## TG 50:1

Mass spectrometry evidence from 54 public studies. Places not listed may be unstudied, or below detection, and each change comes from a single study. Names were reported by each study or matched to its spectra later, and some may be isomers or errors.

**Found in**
  blood plasma (Homo sapiens) [8 studies]
  liver (Mus musculus) [4 studies]
  blood serum (Homo sapiens) [3 studies]
  gastrocnemius muscle (Mus musculus) [2 studies]
  seedling (Arabidopsis thaliana) [1 study]
  young adult (Caenorhabditis elegans) [1 study]
  adult (Caenorhabditis elegans) [1 study]
  cultured cells (Chaetoceros tenuissimus) [1 study]
  seed (Chenopodium album) [1 study]
  seed (Chenopodium formosanum) [1 study]
  seed (Chenopodium quinoa) [1 study]
  cultured cells (Emiliania huxleyi) [1 study]
  blood plasma (Gadus morhua) [1 study]
  cultured cells (Gephyrocapsa oceanica) [1 study]
  peripheral blood mononuclear cells (Homo sapiens) [1 study]
  Huh7 cells (Homo sapiens) [1 study]
  HEK293T cells (Homo sapiens) [1 study]
  skeletal muscle (Homo sapiens) [1 study]
  heart left ventricle (Homo sapiens) [1 study]
  breast cancer cell lines (Homo sapiens) [1 study]
  neuroblastoma PDX-derived organoid cells (Homo sapiens) [1 study]
  urine (Homo sapiens) [1 study]
  breast milk (Homo sapiens) [1 study]
  colorectal cancer organoids (Homo sapiens) [1 study]
  esophageal squamous cell carcinoma cells (Homo sapiens) [1 study]
  OVCAR-8 cells (Homo sapiens) [1 study]
  monocyte-derived macrophages (Homo sapiens with Mycobacterium tuberculosis) [1 study]
  embryonic fibroblasts (Mus musculus) [1 study]
  C2C12 cells (Mus musculus) [1 study]
  heart (Mus musculus) [1 study]
  inner ear (Mus musculus) [1 study]
  blood plasma (Mus musculus) [1 study]
  brown adipose tissue (Mus musculus) [1 study]
  bone marrow-derived megakaryocytes (Mus musculus) [1 study]
  ovary (Mytilus edulis) [1 study]
  testis (Mytilus edulis) [1 study]
  left ventricle (Papio anubis) [1 study]
  liver (Rattus norvegicus) [1 study]
  cultured cells (Saccharomyces cerevisiae) [1 study]
  cultured cells (Schizosaccharomyces pombe) [1 study]
  leaf (Solanum lycopersicum) [1 study]
  fruit pericarp (Solanum lycopersicum) [1 study]
  ocean water column (microbial community) [1 study]

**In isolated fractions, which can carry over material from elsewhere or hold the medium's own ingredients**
  liver, microsomes (Gadus morhua) [1 study]
  Huh7 cells, Golgi apparatus (Homo sapiens) [1 study]
  skin surface, fingerprint residue (Homo sapiens) [1 study]
  blood plasma, very-low-density lipoproteins (Homo sapiens) [1 study]
  brain, crude synaptosomal fraction (Rattus norvegicus) [1 study]
  brain, synaptosomes (Rattus norvegicus) [1 study]
  brain, synaptic junctions (Rattus norvegicus) [1 study]

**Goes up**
  blood plasma of male C57BL/6J background mice | ob/ob vs wild type, both on chow diet | 2.3-fold (n=7)
  blood plasma of healthy adult volunteers | 4 h after high-carbohydrate breakfast vs fasted baseline | 2.5-fold (n=10)
  blood plasma of healthy adult volunteers | 9 h into high-carbohydrate meal feeding vs fasted baseline | 2.1-fold (n=9)
  megakaryocytes differentiated in culture with thrombopoietin from bone marrow cells of C57BL/6J mice | day 3 vs day 1 of megakaryocyte differentiation | 3.9-fold (n=3)
  megakaryocytes differentiated in culture with thrombopoietin from bone marrow cells of C57BL/6J mice | day 7 vs day 1 of megakaryocyte differentiation | 4.7-fold (n=3)
  megakaryocytes from bone marrow of C57BL/6J mice | day 7 thrombopoietin culture vs freshly isolated day 0 | 6.3-fold (n=3)
  whole 11-day-old Arabidopsis thaliana seedlings grown on agar plates | 200 mM NaCl (24 h) vs no NaCl, wild type | 2.1-fold (n=5)
  whole 11-day-old Arabidopsis thaliana seedlings grown on agar plates | ahp2,3,5 triple mutant vs wild type, without NaCl | 2.4-fold (n=5)
  whole 11-day-old Arabidopsis thaliana seedlings grown on agar plates | arr1,10,12 triple mutant vs wild type, without NaCl | 2.8-fold (n=5)

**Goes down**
  blood plasma of male C57BL/6J background mice | high-fat diet vs chow, wild type | 4.6-fold (n=9)
  blood plasma of male C57BL/6J background mice | high-fat diet vs chow, ob/ob | 3.4-fold (n=7)
  SV40 large T-immortalized mouse embryonic fibroblasts | A769662 (8 h) vs DMSO | 3.1-fold (n=3)
  SV40 large T-immortalized mouse embryonic fibroblasts | A769662 plus erastin vs erastin alone (8 h) | 2.2-fold (n=3)
  SV40 large T-immortalized mouse embryonic fibroblasts | TOFA (8 h) vs DMSO | 1.7-fold (n=3)
  SV40 large T-immortalized mouse embryonic fibroblasts | TOFA plus erastin vs erastin alone (8 h) | 2.9-fold (n=3)
  liver of high-fat-diet-fed Sprague Dawley rats | OPC-163493 2 mg/kg/day (2 weeks) vs vehicle, both on a high-fat diet | 1.9-fold (n=18)
  liver of high-fat-diet-fed Sprague Dawley rats | OPC-163493 4 mg/kg/day (2 weeks) vs vehicle, both on a high-fat diet | 2.1-fold (n=18)

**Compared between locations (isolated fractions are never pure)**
  Mytilus edulis | ovary vs testis | 4.6-fold higher (n=43)